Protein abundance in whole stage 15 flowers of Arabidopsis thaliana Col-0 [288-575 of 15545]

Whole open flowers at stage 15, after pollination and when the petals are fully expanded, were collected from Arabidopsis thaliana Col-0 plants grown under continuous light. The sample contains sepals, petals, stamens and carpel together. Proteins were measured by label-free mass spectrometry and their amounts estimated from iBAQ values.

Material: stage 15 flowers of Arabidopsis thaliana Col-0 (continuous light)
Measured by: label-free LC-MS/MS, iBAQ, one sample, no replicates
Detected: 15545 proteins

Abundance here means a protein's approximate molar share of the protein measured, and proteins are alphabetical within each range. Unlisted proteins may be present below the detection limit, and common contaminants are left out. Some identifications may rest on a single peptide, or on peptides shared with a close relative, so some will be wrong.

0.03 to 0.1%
{"gene_name": "AAC2", "protein": "ADP,ATP carrier protein 2, mitochondrial"}
{"gene_name": "ACBP6", "protein": "Acyl-CoA-binding domain-containing protein 6"}
{"gene_name": "ACCT2", "protein": "Acetyl-CoA acetyltransferase 2"}
{"gene_name": "ACLB-2", "protein": "ATP-citrate synthase beta chain protein 2"}
{"gene_name": "ACO1", "protein": "Aconitate hydratase 1"}
{"gene_name": "ACT1", "protein": ""}
{"gene_name": "ADF3", "protein": "Actin-depolymerizing factor 3"}
{"gene_name": "AED3", "protein": "Aspartyl protease AED3"}
{"gene_name": "AHA6", "protein": "ATPase 6, plasma membrane-type"}
{"gene_name": "AIM1", "protein": "Peroxisomal fatty acid beta-oxidation multifunctional protein AIM1"}
{"gene_name": "AIR12", "protein": "Auxin-induced in root cultures protein 12"}
{"gene_name": "ALAAT1", "protein": "Alanine aminotransferase 1, mitochondrial"}
{"gene_name": "ALDH10A8", "protein": "Aminoaldehyde dehydrogenase ALDH10A8, chloroplastic"}
{"gene_name": "ALDH11A3", "protein": "NADP-dependent glyceraldehyde-3-phosphate dehydrogenase"}
{"gene_name": "ALDH2B4", "protein": "Aldehyde dehydrogenase family 2 member B4, mitochondrial"}
{"gene_name": "ALDH3F1", "protein": "Aldehyde dehydrogenase family 3 member F1"}
{"gene_name": "ALDH7B4", "protein": "Aldehyde dehydrogenase family 7 member B4"}
{"gene_name": "AOC4", "protein": "Allene oxide cyclase 4, chloroplastic"}
{"gene_name": "APA1", "protein": "Aspartic proteinase A1"}
{"gene_name": "APG", "protein": "GDSL esterase/lipase APG"}
{"gene_name": "ARPN", "protein": "Basic blue protein"}
{"gene_name": "ASD1", "protein": "Alpha-L-arabinofuranosidase 1"}
{"gene_name": "ASP3", "protein": "Aspartate aminotransferase 3, chloroplastic"}
{"gene_name": "At1g04170", "protein": "protein-synthesizing GTPase"}
{"gene_name": "At1g09310", "protein": "T31J12.3 protein"}
{"gene_name": "At1g15320", "protein": "Seed dormancy control protein"}
{"gene_name": "AT1G17100", "protein": ""}
{"gene_name": "At1g23190", "protein": "Probable phosphoglucomutase, cytoplasmic 1"}
{"gene_name": "At1g29140", "protein": "Uncharacterized protein At1g29140"}
{"gene_name": "At1g33590", "protein": "Leucine-rich repeat (LRR) family protein"}
{"gene_name": "At1g47980", "protein": "Desiccation-like protein"}
{"gene_name": "At1g52680", "protein": "F6D8.10"}
{"gene_name": "At1g53070", "protein": "Lectin-like protein At1g53070"}
{"gene_name": "At1g54690", "protein": "Probable histone H2AXb"}
{"gene_name": "At1g73230", "protein": "Nascent polypeptide-associated complex subunit beta"}
{"gene_name": "At2g10940", "protein": "At2g10940/F15K19.1"}
{"gene_name": "At2g20420", "protein": "Succinate--CoA ligase [ADP-forming] subunit beta, mitochondrial"}
{"gene_name": "At2g21160", "protein": "Translocon-associated protein subunit alpha"}
{"gene_name": "At2g21870", "protein": "Probable ATP synthase 24 kDa subunit, mitochondrial"}
{"gene_name": "At2g30620", "protein": "Histone H1.2"}
{"gene_name": "At2g31390", "protein": "Probable fructokinase-1"}
{"gene_name": "At2g34810", "protein": "Berberine bridge enzyme-like 16"}
{"gene_name": "At3g01980", "protein": "NAD(P)-binding Rossmann-fold superfamily protein"}
{"gene_name": "At3g07230", "protein": "Wound-induced basic protein"}
{"gene_name": "At3g15360", "protein": "Thioredoxin M4, chloroplastic"}
{"gene_name": "At3g17020", "protein": "AT3g17020/K14A17_14"}
{"gene_name": "At3g17940", "protein": "Aldose 1-epimerase"}
{"gene_name": "At3g24170", "protein": "Glutathione reductase, cytosolic"}
{"gene_name": "At3g28780", "protein": "DUF1216 domain-containing protein"}
{"gene_name": "At3g28790", "protein": "DUF1216 domain-containing protein"}
{"gene_name": "At3g28840", "protein": "DUF1216 domain-containing protein"}
{"gene_name": "AT3G44100", "protein": ""}
{"gene_name": "At3g47070", "protein": "Uncharacterized protein At3g47070"}
{"gene_name": "At3g47520", "protein": "Malate dehydrogenase, chloroplastic"}
{"gene_name": "At3g52300", "protein": "ATP synthase subunit d, mitochondrial"}
{"gene_name": "At3g54400", "protein": "Peptidase A1 domain-containing protein"}
{"gene_name": "At3g55800", "protein": "Sedoheptulose-1,7-bisphosphatase, chloroplastic"}
{"gene_name": "At3g58610", "protein": "Ketol-acid reductoisomerase, chloroplastic"}
{"gene_name": "At3g63095", "protein": "Tetratricopeptide repeat (TPR)-like superfamily protein"}
{"gene_name": "At4g02290", "protein": "Endoglucanase 17"}
{"gene_name": "At4g02580", "protein": "NADH dehydrogenase [ubiquinone] flavoprotein 2, mitochondrial"}
{"gene_name": "At4g10260", "protein": "Probable fructokinase-5"}
{"gene_name": "At4g10480", "protein": "Nascent polypeptide-associated complex subunit alpha-like protein 4"}
{"gene_name": "AT4G16450", "protein": ""}
{"gene_name": "At4g30010", "protein": "AT4g30010/F6G3_40"}
{"gene_name": "At4g31480", "protein": "Coatomer subunit beta-1"}
{"gene_name": "At4g34450", "protein": "Coatomer subunit gamma"}
{"gene_name": "At5g02160", "protein": "(thale cress) hypothetical protein"}
{"gene_name": "At5g02240", "protein": "Uncharacterized protein At5g02240"}
{"gene_name": "At5g07520", "protein": "Pollen coat oleosin-glycine rich protein"}
{"gene_name": "AT5G08060", "protein": ""}
{"gene_name": "At5g08300", "protein": "Succinate--CoA ligase [ADP-forming] subunit alpha-1, mitochondrial"}
{"gene_name": "At5g08530", "protein": "NADH dehydrogenase [ubiquinone] flavoprotein 1, mitochondrial"}
{"gene_name": "At5g09550", "protein": "Guanosine nucleotide diphosphate dissociation inhibitor At5g09550"}
{"gene_name": "At5g13850", "protein": "Nascent polypeptide-associated complex subunit alpha-like protein 3"}
{"gene_name": "AT5G14030", "protein": ""}
{"gene_name": "At5g19580", "protein": "Uncharacterized protein"}
{"gene_name": "At5g20950", "protein": "Beta-D-glucan exohydrolase-like protein"}
{"gene_name": "At5g28840", "protein": "GDP-mannose 3,5-epimerase"}
{"gene_name": "At5g47030", "protein": "ATP synthase subunit delta', mitochondrial"}
{"gene_name": "At5g48900", "protein": "Probable pectate lyase 20"}
{"gene_name": "At5g52840", "protein": "Probable NADH dehydrogenase [ubiquinone] 1 alpha subcomplex subunit 5, mitochondrial"}
{"gene_name": "At5g61720", "protein": "DUF1216 domain-containing protein"}
{"gene_name": "ATJ3", "protein": "Chaperone protein dnaJ 3"}
{"gene_name": "ATOZI1", "protein": ""}
{"gene_name": "ATPC", "protein": "ATP synthase subunit gamma, mitochondrial"}
{"gene_name": "atpF", "protein": "ATP synthase subunit b, chloroplastic"}
{"gene_name": "ATTI6", "protein": "Defensin-like protein 197"}
{"gene_name": "AVP1", "protein": "Pyrophosphate-energized vacuolar membrane proton pump 1"}
{"gene_name": "BAG7", "protein": "BAG family molecular chaperone regulator 7"}
{"gene_name": "BCA1", "protein": "Beta carbonic anhydrase 1, chloroplastic"}
{"gene_name": "BGLU23", "protein": "Beta-glucosidase 23"}
{"gene_name": "BTF3", "protein": "Basic transcription factor 3"}
{"gene_name": "BXL3", "protein": "Beta-D-xylosidase 3"}
{"gene_name": "CBR1", "protein": "NADH--cytochrome b5 reductase 1"}
{"gene_name": "CBR2", "protein": "NADH-cytochrome b5 reductase-like protein"}
{"gene_name": "CBSX3", "protein": "CBS domain-containing protein CBSX3, mitochondrial"}
{"gene_name": "CCH", "protein": "Copper transport protein CCH"}
{"gene_name": "CCT8", "protein": "T-complex protein 1 subunit theta"}
{"gene_name": "CFBP1", "protein": "Fructose-1,6-bisphosphatase 1, chloroplastic"}
{"gene_name": "CHC2", "protein": "Clathrin heavy chain 2"}
{"gene_name": "CHLP", "protein": "Geranylgeranyl diphosphate reductase, chloroplastic"}
{"gene_name": "CML13", "protein": "Probable calcium-binding protein CML13"}
{"gene_name": "CML27", "protein": "Probable calcium-binding protein CML27"}
{"gene_name": "COX6B-1", "protein": "Cytochrome c oxidase subunit 6b-1"}
{"gene_name": "CP12-1", "protein": "Calvin cycle protein CP12-1, chloroplastic"}
{"gene_name": "CP31A", "protein": "31 kDa ribonucleoprotein, chloroplastic"}
{"gene_name": "CSD3", "protein": "Superoxide dismutase [Cu-Zn] 3"}
{"gene_name": "CSP41B", "protein": "Chloroplast stem-loop binding protein of 41 kDa b, chloroplastic"}
{"gene_name": "CWINV4", "protein": "Beta-fructofuranosidase, insoluble isoenzyme CWINV4"}
{"gene_name": "CYCLASE3", "protein": "Cyclase-like protein 3"}
{"gene_name": "CYFBP", "protein": "Fructose-1,6-bisphosphatase, cytosolic"}
{"gene_name": "CYP20-1", "protein": "Peptidyl-prolyl cis-trans isomerase CYP20-1"}
{"gene_name": "CYS4", "protein": "Cysteine proteinase inhibitor 4"}
{"gene_name": "CYTB5-D", "protein": "Cytochrome B5 isoform D"}
{"gene_name": "CYTB5-E", "protein": "Cytochrome b5 isoform E"}
{"gene_name": "CYTC-1", "protein": "Cytochrome c-1"}
{"gene_name": "DAP", "protein": "LL-diaminopimelate aminotransferase, chloroplastic"}
{"gene_name": "DCR", "protein": "BAHD acyltransferase DCR"}
{"gene_name": "DIM", "protein": "Delta(24)-sterol reductase"}
{"gene_name": "DIR20", "protein": "Dirigent protein 20"}
{"gene_name": "DJ1A", "protein": "Protein DJ-1 homolog A"}
{"gene_name": "E1 ALPHA", "protein": "Pyruvate dehydrogenase E1 component subunit alpha-1, mitochondrial"}
{"gene_name": "EBP1", "protein": "ERBB-3 BINDING PROTEIN 1"}
{"gene_name": "ECR", "protein": "Very-long-chain enoyl-CoA reductase"}
{"gene_name": "EMB1467", "protein": "NADH dehydrogenase [ubiquinone] iron-sulfur protein 1, mitochondrial"}
{"gene_name": "ENODL14", "protein": "Early nodulin-like protein 14"}
{"gene_name": "ENODL15", "protein": "Early nodulin-like protein 15"}
{"gene_name": "ENODL19", "protein": "Early nodulin-like protein 19"}
{"gene_name": "ENODL2", "protein": "Early nodulin-like protein 2"}
{"gene_name": "ERD10", "protein": "Dehydrin ERD10"}
{"gene_name": "ERD14", "protein": "Dehydrin ERD14"}
{"gene_name": "ESM1", "protein": "GDSL esterase/lipase ESM1"}
{"gene_name": "EXPA1", "protein": "Expansin-A1"}
{"gene_name": "EXPA6", "protein": "Expansin-A6"}
{"gene_name": "FBA3", "protein": "Fructose-bisphosphate aldolase 3, chloroplastic"}
{"gene_name": "FDH1", "protein": "Formate dehydrogenase, chloroplastic/mitochondrial"}
{"gene_name": "FER3", "protein": "Ferritin-3, chloroplastic"}
{"gene_name": "FIB1", "protein": "rRNA 2'-O-methyltransferase fibrillarin 1"}
{"gene_name": "FKBP15-1", "protein": "Peptidyl-prolyl cis-trans isomerase FKBP15-1"}
{"gene_name": "FLA1", "protein": "Fasciclin-like arabinogalactan protein 1"}
{"gene_name": "FOLD2", "protein": "Bifunctional protein FolD 2"}
{"gene_name": "FQR1", "protein": "NAD(P)H dehydrogenase (quinone) FQR1"}
{"gene_name": "FTSH1", "protein": "ATP-dependent zinc metalloprotease FTSH 1, chloroplastic"}
{"gene_name": "FTSH2", "protein": "ATP-dependent zinc metalloprotease FTSH 2, chloroplastic"}
{"gene_name": "GAD2", "protein": "Glutamate decarboxylase 2"}
{"gene_name": "GDH2", "protein": "Glutamate dehydrogenase 2"}
{"gene_name": "GDH3", "protein": "Glycine cleavage system H protein 3, mitochondrial"}
{"gene_name": "GDI1", "protein": "Guanosine nucleotide diphosphate dissociation inhibitor 1"}
{"gene_name": "GDI2", "protein": "Guanosine nucleotide diphosphate dissociation inhibitor 2"}
{"gene_name": "GLO1", "protein": "Glycolate oxidase 1"}
{"gene_name": "GLOX1", "protein": "Aldehyde oxidase GLOX1"}
{"gene_name": "GLPK", "protein": "Glycerol kinase"}
{"gene_name": "GPX6", "protein": "Probable phospholipid hydroperoxide glutathione peroxidase 6, mitochondrial"}
{"gene_name": "GRF10", "protein": "14-3-3-like protein GF14 epsilon"}
{"gene_name": "GRF7", "protein": "14-3-3-like protein GF14 nu"}
{"gene_name": "GRXC4", "protein": "Glutaredoxin-C4"}
{"gene_name": "GSA2", "protein": "Glutamate-1-semialdehyde 2,1-aminomutase 2, chloroplastic"}
{"gene_name": "GSTF8", "protein": "Glutathione S-transferase F8, chloroplastic"}
{"gene_name": "GSTU19", "protein": "Glutathione S-transferase U19"}
{"gene_name": "GSTU20", "protein": "Glutathione S-transferase U20"}
{"gene_name": "HINT1", "protein": "Adenylylsulfatase HINT1"}
{"gene_name": "HSP70-14", "protein": "Heat shock 70 kDa protein 14"}
{"gene_name": "HSP70-6", "protein": "Heat shock 70 kDa protein 6, chloroplastic"}
{"gene_name": "HSP90-5", "protein": "Heat shock protein 90-5, chloroplastic"}
{"gene_name": "HXK1", "protein": "Hexokinase-1"}
{"gene_name": "IAR4", "protein": "Pyruvate dehydrogenase E1 component subunit alpha-2, mitochondrial"}
{"gene_name": "IDH1", "protein": "Isocitrate dehydrogenase [NAD] regulatory subunit 1, mitochondrial"}
{"gene_name": "JAL23", "protein": "Jacalin-related lectin 23"}
{"gene_name": "KAS1", "protein": "3-oxoacyl-[acyl-carrier-protein] synthase I, chloroplastic"}
{"gene_name": "KAT5", "protein": "3-ketoacyl-CoA thiolase 5, peroxisomal"}
{"gene_name": "KTI2", "protein": "Kunitz trypsin inhibitor 2"}
{"gene_name": "LFNR1", "protein": "Ferredoxin--NADP reductase, leaf isozyme 1, chloroplastic"}
{"gene_name": "LHCA1", "protein": "Chlorophyll a-b binding protein 6, chloroplastic"}
{"gene_name": "LHCB3", "protein": "Chlorophyll a-b binding protein 3, chloroplastic"}
{"gene_name": "LHCB4.1", "protein": "Chlorophyll a-b binding protein CP29.1, chloroplastic"}
{"gene_name": "LRX3", "protein": "Leucine-rich repeat extensin-like protein 3"}
{"gene_name": "LTL1", "protein": "GDSL esterase/lipase LTL1"}
{"gene_name": "LTP11", "protein": "Non-specific lipid-transfer protein 11"}
{"gene_name": "LTPG1", "protein": "Non-specific lipid transfer protein GPI-anchored 1"}
{"gene_name": "LTPG3", "protein": "Non-specific lipid transfer protein GPI-anchored 3"}
{"gene_name": "LTPG31", "protein": "Non-specific lipid transfer protein GPI-anchored 31"}
{"gene_name": "MLP328", "protein": "MLP-like protein 328"}
{"gene_name": "MOD1", "protein": "Enoyl-[acyl-carrier-protein] reductase [NADH], chloroplastic"}
{"gene_name": "MPA1", "protein": "Puromycin-sensitive aminopeptidase"}
{"gene_name": "MPPbeta", "protein": "Probable mitochondrial-processing peptidase subunit beta, mitochondrial"}
{"gene_name": "NDPK3", "protein": "Nucleoside diphosphate kinase III, chloroplastic/mitochondrial"}
{"gene_name": "NRS/ER", "protein": "Bifunctional dTDP-4-dehydrorhamnose 3,5-epimerase/dTDP-4-dehydrorhamnose reductase"}
{"gene_name": "NTF2B", "protein": "Nuclear transport factor 2B"}
{"gene_name": "NTR2", "protein": "Thioredoxin reductase 2"}
{"gene_name": "OASA1", "protein": "Cysteine synthase 1"}
{"gene_name": "OST48", "protein": "Dolichyl-diphosphooligosaccharide--protein glycosyltransferase 48 kDa subunit"}
{"gene_name": "PAB1", "protein": "Proteasome subunit alpha type-2-A"}
{"gene_name": "PAB2", "protein": "Polyadenylate-binding protein 2"}
{"gene_name": "PAD1", "protein": "Proteasome subunit alpha type-7-A"}
{"gene_name": "PAE1", "protein": "Proteasome subunit alpha type-5-A"}
{"gene_name": "PAF1", "protein": "Proteasome subunit alpha type-1-A"}
{"gene_name": "PAG1", "protein": "Proteasome subunit alpha type-3"}
{"gene_name": "PAP2", "protein": "Probable plastid-lipid-associated protein 2, chloroplastic"}
{"gene_name": "PAP26", "protein": "Bifunctional purple acid phosphatase 26"}
{"gene_name": "PBA1", "protein": "Proteasome subunit beta type-6"}
{"gene_name": "PBD2", "protein": "Proteasome subunit beta type-2-B"}
{"gene_name": "PBF1", "protein": "Proteasome subunit beta type-1"}
{"gene_name": "PBG1", "protein": "Proteasome subunit beta type-4"}
{"gene_name": "PCAP1", "protein": "Plasma membrane-associated cation-binding protein 1"}
{"gene_name": "PCNA", "protein": "Proliferating cellular nuclear antigen 1"}
{"gene_name": "PDH-E1 ALPHA", "protein": "Pyruvate dehydrogenase E1 component subunit alpha-3, chloroplastic"}
{"gene_name": "PDH2", "protein": "Pyruvate dehydrogenase E1 component subunit beta-1, mitochondrial"}
{"gene_name": "PDIL1-4", "protein": "Protein disulfide isomerase-like 1-4"}
{"gene_name": "PDX13", "protein": "Pyridoxal 5'-phosphate synthase subunit PDX1.3"}
{"gene_name": "PER12", "protein": "Peroxidase 12"}
{"gene_name": "PGD2", "protein": "6-phosphogluconate dehydrogenase, decarboxylating 2"}
{"gene_name": "PGDH1", "protein": "D-3-phosphoglycerate dehydrogenase 1, chloroplastic"}
{"gene_name": "PGIP2", "protein": "Polygalacturonase inhibitor 2"}
{"gene_name": "PGLP1A", "protein": ""}
{"gene_name": "PGM1", "protein": "2,3-bisphosphoglycerate-independent phosphoglycerate mutase 1"}
{"gene_name": "PIP1-3", "protein": "Aquaporin PIP1-3"}
{"gene_name": "PIP1-5", "protein": "Probable aquaporin PIP1-5"}
{"gene_name": "PME3", "protein": "Pectinesterase/pectinesterase inhibitor 3"}
{"gene_name": "POP2", "protein": "Gamma-aminobutyrate transaminase POP2, mitochondrial"}
{"gene_name": "PP2A4", "protein": "Serine/threonine-protein phosphatase PP2A-4 catalytic subunit"}
{"gene_name": "PPA6", "protein": "Soluble inorganic pyrophosphatase 6, chloroplastic"}
{"gene_name": "PRF1", "protein": "Profilin-1"}
{"gene_name": "PRXIIC", "protein": "Peroxiredoxin-2C"}
{"gene_name": "PRXQ", "protein": "Peroxiredoxin Q, chloroplastic"}
{"gene_name": "PSAH1", "protein": "Photosystem I reaction center subunit VI-1, chloroplastic"}
{"gene_name": "PSAN", "protein": "Photosystem I reaction center subunit N, chloroplastic"}
{"gene_name": "PSAT1", "protein": "Phosphoserine aminotransferase 1, chloroplastic"}
{"gene_name": "psbE", "protein": "Cytochrome b559 subunit alpha"}
{"gene_name": "psbF", "protein": "Cytochrome b559 subunit beta"}
{"gene_name": "PXG3", "protein": "Probable peroxygenase 3"}
{"gene_name": "RBCS-1B", "protein": "Ribulose bisphosphate carboxylase small subunit 1B, chloroplastic"}
{"gene_name": "RBG2", "protein": "Glycine-rich RNA-binding protein 2, mitochondrial"}
{"gene_name": "RBP45C", "protein": "Polyadenylate-binding protein RBP45C"}
{"gene_name": "RD19A", "protein": "Cysteine protease RD19A"}
{"gene_name": "RGP1", "protein": "UDP-arabinopyranose mutase 1"}
{"gene_name": "RIDA", "protein": "Reactive Intermediate Deaminase A, chloroplastic"}
{"gene_name": "RPL10AA", "protein": "Large ribosomal subunit protein uL1z"}
{"gene_name": "RPL12B", "protein": "Large ribosomal subunit protein uL11y"}
{"gene_name": "RPL13AA", "protein": "Large ribosomal subunit protein uL13z"}
{"gene_name": "rpl14", "protein": "Large ribosomal subunit protein uL14c"}
{"gene_name": "RPL19A", "protein": "Large ribosomal subunit protein eL19x"}
{"gene_name": "RPL19C", "protein": "Large ribosomal subunit protein eL19y"}
{"gene_name": "RPL22B", "protein": "Large ribosomal subunit protein eL22z"}
{"gene_name": "RPL32B", "protein": "Large ribosomal subunit protein eL32y"}
{"gene_name": "RPL34B", "protein": "Large ribosomal subunit protein eL34y"}
{"gene_name": "RPL6A", "protein": "Large ribosomal subunit protein eL6z"}
{"gene_name": "RPL8A", "protein": "Large ribosomal subunit protein uL2z"}
{"gene_name": "RPN11", "protein": "26S proteasome non-ATPase regulatory subunit 14 homolog"}
{"gene_name": "RPN2", "protein": "Dolichyl-diphosphooligosaccharide--protein glycosyltransferase subunit 2"}
{"gene_name": "RPS10C", "protein": "Small ribosomal subunit protein eS10x"}
{"gene_name": "RPS11C", "protein": "Small ribosomal subunit protein uS17x"}
{"gene_name": "RPS14A", "protein": "Small ribosomal subunit protein uS11z"}
{"gene_name": "RPS15A", "protein": "Small ribosomal subunit protein uS19u"}
{"gene_name": "RPS25E", "protein": "Small ribosomal subunit protein eS25w"}
{"gene_name": "RPS2B", "protein": "Small ribosomal subunit protein uS5y/uS5u/uS5v"}
{"gene_name": "RPS7A", "protein": "Small ribosomal subunit protein eS7z"}
{"gene_name": "RPT1A", "protein": "26S proteasome regulatory subunit 7 homolog A"}
{"gene_name": "SAM1", "protein": "S-adenosylmethionine synthase 1"}
{"gene_name": "SAM2", "protein": "S-adenosylmethionine synthase 2"}
{"gene_name": "SBT1.3", "protein": "Subtilisin-like protease SBT1.3"}
{"gene_name": "SBT1.4", "protein": "Subtilisin-like protease SBT1.4"}
{"gene_name": "SBT1.7", "protein": "Subtilisin-like protease SBT1.7"}
{"gene_name": "SDF2", "protein": "Stromal cell-derived factor 2-like protein"}
{"gene_name": "SDH1-1", "protein": "Succinate dehydrogenase [ubiquinone] flavoprotein subunit 1, mitochondrial"}
{"gene_name": "SDH2-1", "protein": "Succinate dehydrogenase [ubiquinone] iron-sulfur subunit 1, mitochondrial"}
{"gene_name": "SDH6", "protein": "Succinate dehydrogenase subunit 6, mitochondrial"}
{"gene_name": "SDRA", "protein": "Short-chain dehydrogenase/reductase SDRA"}
{"gene_name": "sks12", "protein": ""}
{"gene_name": "SMD1B", "protein": "Small nuclear ribonucleoprotein SmD1b"}
{"gene_name": "SPDSYN1", "protein": "Spermidine synthase 1"}
{"gene_name": "SUMO1", "protein": "Small ubiquitin-related modifier 1"}
{"gene_name": "THFS", "protein": "Formate--tetrahydrofolate ligase"}
{"gene_name": "THI1", "protein": "Thiamine thiazole synthase, chloroplastic"}
{"gene_name": "TIF3F1", "protein": "Eukaryotic translation initiation factor 3 subunit F"}
{"gene_name": "TIF3I1", "protein": "Eukaryotic translation initiation factor 3 subunit I"}
{"gene_name": "TRXM2", "protein": "Thioredoxin M2, chloroplastic"}
{"gene_name": "TUBA3", "protein": ""}
{"gene_name": "TUBB4", "protein": "Tubulin beta-4 chain"}
{"gene_name": "TUBB5", "protein": "Tubulin beta-5 chain"}
{"gene_name": "UGP1", "protein": "UTP--glucose-1-phosphate uridylyltransferase 1"}
{"gene_name": "UMK3", "protein": "UMP-CMP kinase 3"}
{"gene_name": "UXS3", "protein": "UDP-glucuronic acid decarboxylase 3"}
{"gene_name": "VTE3", "protein": "2-methyl-6-phytyl-1,4-hydroquinone methyltransferase, chloroplastic"}
{"gene_name": "XTH24", "protein": "Xyloglucan endotransglucosylase/hydrolase protein 24"}
{"gene_name": "XYLA", "protein": "Xylose isomerase"}
{"gene_name": "YchF1", "protein": "Obg-like ATPase 1"}
{"gene_name": "YMF19", "protein": "ATP synthase protein YMF19"}